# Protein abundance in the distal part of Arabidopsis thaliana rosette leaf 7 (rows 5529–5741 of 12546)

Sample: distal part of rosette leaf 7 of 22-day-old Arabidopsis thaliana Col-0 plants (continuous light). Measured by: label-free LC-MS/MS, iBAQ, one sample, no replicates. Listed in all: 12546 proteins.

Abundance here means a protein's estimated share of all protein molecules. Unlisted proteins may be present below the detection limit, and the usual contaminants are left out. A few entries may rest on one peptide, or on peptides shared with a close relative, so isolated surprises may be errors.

5529. NUP54 Nuclear pore complex protein NUP54 [Q8GYF7]  7 ppm
5530. PMAT1 Phenolic glucoside malonyltransferase 1 [Q940Z5]  7 ppm
5531. At5g09880 Splicing factor-like protein [AT5G09880]  7 ppm
5532. VPS54 Vacuolar protein sorting-associated protein 54, chloroplastic [F4JT76]  7 ppm
5533. At1g22750 Transmembrane protein [AT1G22750]  7 ppm
5534. SLP2 Shewanella-like protein phosphatase 2 [Q944L7]  7 ppm
5535. NAKR1 Protein SODIUM POTASSIUM ROOT DEFECTIVE 1 [Q8LDS4]  7 ppm
5536. ELM1 Mitochondrial fission protein ELM1 [Q93YN4]  7 ppm
5537. AGD14 Probable ADP-ribosylation factor GTPase-activating protein AGD14 [Q8RXE7]  7 ppm
5538. URT1 UTP:RNA uridylyltransferase 1 [O64642]  7 ppm
5539. At1g32410 Vacuolar protein sorting-associated protein 55 homolog [Q9AST6]  7 ppm
5540. ATG18A Autophagy-related protein 18a [Q93VB2]  7 ppm
5541. OFUT1 O-fucosyltransferase 1 [Q8W486]  7 ppm
5542. At4g26650 HnRNP-like protein [AT4G26650]  7 ppm
5543. NSN1 Guanine nucleotide-binding protein-like NSN1 [Q9M8Z5]  7 ppm
5544. PUB13 U-box domain-containing protein 13 [Q9SNC6]  7 ppm
5545. At1g80940 F23A5.30 protein [AT1G80940]  7 ppm
5546. At1g14310 F14L17.7 protein [AT1G14310]  7 ppm
5547. OSCA1.2 Hyperosmolality-gated Ca2+ permeable channel 1.2 [Q5XEZ5]  7 ppm
5548. PCR1 Protein PLANT CADMIUM RESISTANCE 1 [Q9LQU2]  7 ppm
5549. AT3G51610  7 ppm
5550. TIM8 Mitochondrial import inner membrane translocase subunit TIM8 [Q9XGY4]  7 ppm
5551. NAA20 N-terminal acetyltransferase B complex catalytic subunit NAA20 [Q8LGI8]  7 ppm
5552. BRI1 Protein BRASSINOSTEROID INSENSITIVE 1 [O22476]  7 ppm
5553. AT3G49800  6.9 ppm
5554. AT3G14900  6.9 ppm
5555. MOB1A MOB kinase activator-like 1A [Q9FHI1]  6.9 ppm
5556. BHLH111 Transcription factor bHLH111 [Q9FYJ6]  6.9 ppm
5557. XTH9 Xyloglucan endotransglucosylase/hydrolase protein 9 [Q8LDW9]  6.9 ppm
5558. At1g75030 TLP-3 [AT1G75030]  6.9 ppm
5559. At4g30490 AFG1-like ATPase family protein [AT4G30490]  6.9 ppm
5560. At5g28630 Uncharacterized protein [AT5G28630]  6.9 ppm
5561. SZE1 Serine/threonine-protein kinase SZE1 [Q8L617]  6.9 ppm
5562. CYP71B20 Cytochrome P450 71B20 [Q9LTM3]  6.9 ppm
5563. At1g17330 HD/PDEase domain-containing protein [AT1G17330]  6.9 ppm
5564. At5g36290 GDT1-like protein 3 [Q93Y38]  6.9 ppm
5565. At5g13360 Auxin-responsive GH3 family protein [AT5G13360]  6.9 ppm
5566. At5g19230 Uncharacterized GPI-anchored protein At5g19230 [Q8GUL8]  6.9 ppm
5567. At2g25130 ARM repeat superfamily protein [AT2G25130]  6.9 ppm
5568. DGS1 Protein DGS1, mitochondrial [Q8GUK1]  6.9 ppm
5569. At3g20670 Probable histone H2A.2 [Q9LHQ5]  6.9 ppm
5570. At1g78490 CYP708A3 [AT1G78490]  6.9 ppm
5571. At3g18760 Translation elongation factor EF1B/ribosomal protein S6 family protein [AT3G18760]  6.9 ppm
5572. At2g36290 Alpha/beta-Hydrolases superfamily protein [AT2G36290]  6.9 ppm
5573. At1g43900 Probable protein phosphatase 2C 11 [Q8VZN9]  6.9 ppm
5574. NUP43 Nuclear pore complex protein NUP43 [Q24JJ9]  6.9 ppm
5575. PRE3 Transcription factor PRE3 [Q9CA64]  6.9 ppm
5576. At1g48170 Proteasome assembly chaperone [AT1G48170]  6.9 ppm
5577. RH12 DEAD-box ATP-dependent RNA helicase 12 [Q9M2E0]  6.9 ppm
5578. At2g31350 Hydroxyacylglutathione hydrolase 2, mitochondrial [Q9SID3]  6.9 ppm
5579. PGR3 Pentatricopeptide repeat-containing protein At4g31850, chloroplastic [Q9SZ52]  6.9 ppm
5580. SQE3 Squalene epoxidase 3 [Q8VYH2]  6.9 ppm
5581. At1g69523 At1g69520/F10D13_17 [AT1G69523]  6.9 ppm
5582. ARR4 Two-component response regulator ARR4 [O82798]  6.8 ppm
5583. RDM16 Protein RDM16 [Q9C7E7]  6.8 ppm
5584. STY13 Serine/threonine-protein kinase STY13 [Q9ZQ31]  6.8 ppm
5585. At1g51410 NAD-dependent epimerase/dehydratase domain-containing protein [AT1G51410]  6.8 ppm
5586. FUC1 Alpha-L-fucosidase 1 [Q8GW72]  6.8 ppm
5587. B''DELTA Probable serine/threonine protein phosphatase 2A regulatory subunit B''delta [Q9SLI8]  6.8 ppm
5588. At1g18700 DNAJ heat shock N-terminal domain-containing protein [AT1G18700]  6.8 ppm
5589. At4g31130 (thale cress) hypothetical protein [AT4G31130]  6.8 ppm
5590. At5g40080 Uncharacterized protein [AT5G40080]  6.8 ppm
5591. At2g27360 GDSL esterase/lipase At2g27360 [Q9ZQI3]  6.8 ppm
5592. At1g16560 Post-GPI attachment to proteins factor 3 [AT1G16560]  6.8 ppm
5593. AT3G26780  6.8 ppm
5594. At5g18230 Uncharacterized protein At5g18230 [AT5G18230]  6.8 ppm
5595. At5g57370 U4/U6.U5 small nuclear ribonucleoprotein 27kDa protein domain-containing protein [AT5G57370]  6.8 ppm
5596. MAN6 Mannan endo-1,4-beta-mannosidase 6 [Q9LZV3]  6.8 ppm
5597. At1g11900 Pentatricopeptide repeat-containing protein At1g11900 [Q5BIV3]  6.8 ppm
5598. TKPR2 Tetraketide alpha-pyrone reductase 2 [Q9CA28]  6.8 ppm
5599. GSTL1 Glutathione S-transferase L1 [Q6NLB0]  6.8 ppm
5600. MNS2 Mannosyl-oligosaccharide 1,2-alpha-mannosidase MNS2 [Q8H116]  6.8 ppm
5601. IJ Protein Iojap, chloroplastic [Q9LDY9]  6.8 ppm
5602. At5g64480 At5g64480 [AT5G64480]  6.8 ppm
5603. At4g03120 U1 small nuclear ribonucleoprotein C [Q56XE4]  6.8 ppm
5604. VPS24-1 Vacuolar protein sorting-associated protein 24 homolog 1 [Q9FFB3]  6.8 ppm
5605. PKL CHD3-type chromatin-remodeling factor PICKLE [Q9S775]  6.8 ppm
5606. SUVH9 Histone-lysine N-methyltransferase family member SUVH9 [Q9T0G7]  6.8 ppm
5607. At4g13180 Uncharacterized protein [AT4G13180]  6.8 ppm
5608. FIGL1 ATPase family AAA domain-containing protein FIGL1 [F4JEX5]  6.8 ppm
5609. P4H1 Prolyl 4-hydroxylase 1 [Q9ZW86]  6.8 ppm
5610. KIN14F Kinesin-like protein KIN-14F [Q8W1Y3]  6.8 ppm
5611. CML24 Calcium-binding protein CML24 [P25070]  6.8 ppm
5612. SCYL2B SCY1-like protein 2 B [Q9C9H8]  6.8 ppm
5613. TOR Serine/threonine-protein kinase TOR [Q9FR53]  6.7 ppm
5614. ALIS1 ALA-interacting subunit 1 [Q9LTW0]  6.7 ppm
5615. KAPP Protein phosphatase 2C 70 [P46014]  6.7 ppm
5616. At4g36210 Transmembrane/coiled-coil protein (DUF726) [AT4G36210]  6.7 ppm
5617. At4g36960 RRM domain-containing protein [AT4G36960]  6.7 ppm
5618. TOZ Protein TORMOZ EMBRYO DEFECTIVE [Q9LFE2]  6.7 ppm
5619. At4g25290 DNA photolyase [AT4G25290]  6.7 ppm
5620. At1g65220 W2 domain-containing protein [AT1G65220]  6.7 ppm
5621. At4g00780 MATH domain-containing protein [AT4G00780]  6.7 ppm
5622. AT5G22460  6.7 ppm
5623. LSD1 Protein LSD1 [P94077]  6.7 ppm
5624. NUP205 Nuclear pore complex protein NUP205 [F4KBW6]  6.7 ppm
5625. AERO2 Endoplasmic reticulum oxidoreductin-2 [Q7X9I4]  6.7 ppm
5626. At1g50570 At1g50570 [AT1G50570]  6.7 ppm
5627. At1g21480 Exostosin family protein [AT1G21480]  6.7 ppm
5628. At4g20330 Transcription initiation factor IIE subunit beta [AT4G20330]  6.7 ppm
5629. OXA1L Mitochondrial inner membrane protein OXA1-like [Q9SKD3]  6.7 ppm
5630. RPA3B Replication protein A 14 kDa subunit B [Q6NLG7]  6.7 ppm
5631. PI4KA1 Phosphatidylinositol 4-kinase alpha 1 [Q9SXA1]  6.7 ppm
5632. AFPH2 AFP homolog 2 [Q9SV55]  6.7 ppm
5633. At5g23390 AT5g23390/T32G24_2 [AT5G23390]  6.7 ppm
5634. TYW1 S-adenosyl-L-methionine-dependent tRNA 4-demethylwyosine synthase [Q8RXN5]  6.7 ppm
5635. At5g11840 YCF36, putative (DUF1230) [AT5G11840]  6.7 ppm
5636. At1g48750 (thale cress) hypothetical protein [AT1G48750]  6.7 ppm
5637. RFC2 Replication factor C subunit 2 [Q9CAM7]  6.7 ppm
5638. At4g08940 At4g08940 [AT4G08940]  6.7 ppm
5639. DDB1B DNA damage-binding protein 1b [O49552]  6.7 ppm
5640. SUN2 SUN domain-containing protein 2 [Q9SG79]  6.6 ppm
5641. RLP54 Receptor-like protein 54 [F4KHA2]  6.6 ppm
5642. At5g15270 RNA-binding KH domain-containing protein [AT5G15270]  6.6 ppm
5643. VTC2 GDP-L-galactose phosphorylase 1 [Q8RWE8]  6.6 ppm
5644. At2g45590 Receptor-like serine/threonine-protein kinase At2g45590 [O64639]  6.6 ppm
5645. TPR2 [AT1G04130]  6.6 ppm
5646. NPC6 Non-specific phospholipase C6 [Q8H965]  6.6 ppm
5647. PNM1 Small ribosomal subunit protein mL104 (rPPR9) [Q9FME4]  6.6 ppm
5648. TOM20-4 Mitochondrial import receptor subunit TOM20-4 [P82805]  6.6 ppm
5649. DALL3 Phospholipase A1-Igamma2, chloroplastic [Q3EBR6]  6.6 ppm
5650. At2g45330 2'-phosphotransferase [AT2G45330]  6.6 ppm
5651. HGO Homogentisate 1,2-dioxygenase [Q9ZRA2]  6.6 ppm
5652. RLP4 Receptor-like protein 4 [F4HWL3]  6.6 ppm
5653. At1g80640 Probable receptor-like protein kinase At1g80640 [Q0V7T5]  6.6 ppm
5654. 4CL3 4-coumarate--CoA ligase 3 [Q9S777]  6.6 ppm
5655. At3g12030 Calcium load-activated calcium channel [AT3G12030]  6.6 ppm
5656. RH46 DEAD-box ATP-dependent RNA helicase 46 [Q9LYJ9]  6.6 ppm
5657. PRP40A Pre-mRNA-processing protein 40A [B6EUA9]  6.6 ppm
5658. LCV2 Protein LIKE COV 2 [Q9C8C1]  6.6 ppm
5659. At5g20220 Zinc knuckle (CCHC-type) family protein [AT5G20220]  6.6 ppm
5660. STL1 Probable glycosyltransferase STELLO1 [O22943]  6.6 ppm
5661. DDL FHA domain-containing protein DDL [Q8W4D8]  6.6 ppm
5662. At4g10280 (thale cress) hypothetical protein [AT4G10280]  6.6 ppm
5663. At3g09350 Fes1A [AT3G09350]  6.6 ppm
5664. VIP6 Protein CTR9 homolog [B5X0I6]  6.6 ppm
5665. At3g24570 Peroxisomal membrane 22 kDa (Mpv17/PMP22) family protein [AT3G24570]  6.6 ppm
5666. CSN6B COP9 signalosome complex subunit 6b [Q8W1P0]  6.6 ppm
5667. BET11 Bet1-like SNARE 1-1 [Q9M2J9]  6.6 ppm
5668. At3g22560 Acyl-CoA N-acyltransferases (NAT) superfamily protein [AT3G22560]  6.6 ppm
5669. CSLB4 Cellulose synthase-like protein B4 [O80891]  6.6 ppm
5670. GCS1 Mannosyl-oligosaccharide glucosidase GCS1 [F4HTM3]  6.6 ppm
5671. At5g49930 Uncharacterized protein At5g49930 [AT5G49930]  6.6 ppm
5672. OFUT36 O-fucosyltransferase 36 [Q9FK30]  6.6 ppm
5673. MEX1 Maltose excess protein 1, chloroplastic [Q9LF50]  6.5 ppm
5674. WDR26 WD repeat-containing protein 26 homolog [Q9FNN2]  6.5 ppm
5675. BGLU10 Beta-glucosidase 10 [Q93ZI4]  6.5 ppm
5676. XI-H Myosin-14 [F4JM19]  6.5 ppm
5677. AT4G16330  6.5 ppm
5678. RPL2-C Large ribosomal subunit protein uL2my, C-terminal part [Q8VZU4]  6.5 ppm
5679. SPD1 Protein SEEDLING PLASTID DEVELOPMENT 1 [F4J3R7]  6.5 ppm
5680. At1g12570 At1g12570 [AT1G12570]  6.5 ppm
5681. At5g45020 AT5g45020/K21C13_21 [AT5G45020]  6.5 ppm
5682. FPGS3 Folylpolyglutamate synthase [Q8W035]  6.5 ppm
5683. KIN13A Kinesin-like protein KIN-13A [Q940B8]  6.5 ppm
5684. SAL3 Probable 3'(2'),5'-bisphosphate nucleotidase 3 [Q8GY63]  6.5 ppm
5685. At5g10020 Probable inactive receptor kinase At5g10020 [Q0WR59]  6.5 ppm
5686. At3g07170 AT3G07170 protein [AT3G07170]  6.5 ppm
5687. At2g32450 Uncharacterized TPR repeat-containing protein At2g32450 [Q8S8L9]  6.5 ppm
5688. At3g19240 Dem protein [AT3G19240]  6.5 ppm
5689. TCX5 Protein tesmin/TSO1-like CXC 5 [Q9SZD1]  6.5 ppm
5690. PPA4 Soluble inorganic pyrophosphatase 4 [Q9LFF9]  6.5 ppm
5691. AT4G02850  6.5 ppm
5692. At2g24395 Uncharacterized protein [AT2G24395]  6.5 ppm
5693. At2g14835 Expressed protein [AT2G14835]  6.5 ppm
5694. TPS11 Probable alpha,alpha-trehalose-phosphate synthase [UDP-forming] 11 [Q9ZV48]  6.5 ppm
5695. ATG5 Autophagy protein 5 [Q9FFI2]  6.5 ppm
5696. At3g60510 3-hydroxyisobutyryl-CoA hydrolase-like protein 1, mitochondrial [Q5XF59]  6.5 ppm
5697. At5g01260 Carbohydrate-binding-like fold [AT5G01260]  6.5 ppm
5698. THO6 THO complex subunit 6 [Q8L4M1]  6.4 ppm
5699. BSK8 Serine/threonine-protein kinase BSK8 [Q9FHD7]  6.4 ppm
5700. At1g65295 Ubiquitin carboxyl-terminal hydrolase [AT1G65295]  6.4 ppm
5701. CLT2 Protein CLT2, chloroplastic [A1L4X0]  6.4 ppm
5702. At4g04750 Sugar transporter ERD6-like 14 [Q8GXK5]  6.4 ppm
5703. NUP85 Nuclear pore complex protein NUP85 [Q8RXH2]  6.4 ppm
5704. At1g75980 Single hybrid motif superfamily protein [AT1G75980]  6.4 ppm
5705. At2g15270 PRKR-interacting protein 1 [AT2G15270]  6.4 ppm
5706. At4g27850 Glycine-rich protein family [AT4G27850]  6.4 ppm
5707. CYP81D7 [AT2G23190]  6.4 ppm
5708. SRK2C Serine/threonine-protein kinase SRK2C [Q9M9E9]  6.4 ppm
5709. At3g48195 Uncharacterized protein At3g48195 [AT3G48195]  6.4 ppm
5710. RPS2D Small ribosomal subunit protein uS5w [Q9SCM3]  6.4 ppm
5711. At1g53880 Translation initiation factor eIF2B subunit alpha [AT1G53880]  6.4 ppm
5712. KCS3 3-ketoacyl-CoA synthase 3 [Q9LQP8]  6.4 ppm
5713. PER66 Peroxidase 66 [Q9LT91]  6.4 ppm
5714. CRWN3 Protein CROWDED NUCLEI 3 [Q9CA42]  6.4 ppm
5715. AT3G05990  6.4 ppm
5716. At2g45630 Putative glycerate dehydrogenase [AT2G45630]  6.4 ppm
5717. PME31 Pectinesterase 31 [Q9LVQ0]  6.4 ppm
5718. DAPB2 4-hydroxy-tetrahydrodipicolinate reductase 2, chloroplastic [Q8LB01]  6.4 ppm
5719. At2g29310 Tropinone reductase homolog At2g29310 [Q9ZW14]  6.4 ppm
5720. SBT5.6 Subtilisin-like protease SBT5.6 [Q9FK76]  6.4 ppm
5721. UBC5 Ubiquitin-conjugating enzyme E2 5 [P42749]  6.4 ppm
5722. RABG2 Ras-related protein RABG2 [Q9SJ11]  6.4 ppm
5723. RABA2D Ras-related protein RABA2d [Q9FIF9]  6.4 ppm
5724. RBCX2 Chaperonin-like RbcX protein 2, chloroplastic [Q8L9X2]  6.4 ppm
5725. WIN2 Probable protein phosphatase 2C 59 [Q8RXV3]  6.3 ppm
5726. ADT3 Arogenate dehydratase 3, chloroplastic [Q9ZUY3]  6.3 ppm
5727. LIGB Extradiol ring-cleavage dioxygenase [Q949R4]  6.3 ppm
5728. TCP8 Transcription factor TCP8 [Q9C518]  6.3 ppm
5729. PMEI12 Pectinesterase inhibitor 12 [Q9FJR5]  6.3 ppm
5730. At5g58410 E3 ubiquitin-protein ligase listerin [Q9FGI1]  6.3 ppm
5731. TBL5 Protein trichome birefringence-like 5 [F4K5K4]  6.3 ppm
5732. MUB1 Membrane-anchored ubiquitin-fold protein 1 [Q9MAB9]  6.3 ppm
5733. At5g04600 (thale cress) hypothetical protein [AT5G04600]  6.3 ppm
5734. At4g33180 Alpha/beta-Hydrolases superfamily protein [AT4G33180]  6.3 ppm
5735. At2g40280 Probable methyltransferase PMT23 [Q9SIZ3]  6.3 ppm
5736. MIP3 Sec1 family domain-containing protein MIP3 [F4IP69]  6.3 ppm
5737. At2g18330 AAA-type ATPase family protein [AT2G18330]  6.3 ppm
5738. NAT3 Nucleobase-ascorbate transporter 3 [Q8GZD4]  6.3 ppm
5739. At3g11230 Protein yippee-like At3g11230 [Q9C777]  6.3 ppm
5740. NAP1 Protein NAP1 [Q5S2C4]  6.3 ppm
5741. CRY2 Cryptochrome-2 [Q96524]  6.3 ppm